# 3beta-Cholic acid

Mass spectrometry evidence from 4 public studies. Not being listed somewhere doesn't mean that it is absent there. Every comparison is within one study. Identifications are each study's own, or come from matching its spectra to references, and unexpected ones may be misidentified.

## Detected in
feces (Homo sapiens)	2 studies
blood serum (Homo sapiens)	1 study
feces (Mus musculus)	1 study
ileal contents (Rattus norvegicus)	1 study

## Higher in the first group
NAFLD-inducing high-fat diet vs normal diet, in feces of mice: 4x (n=6)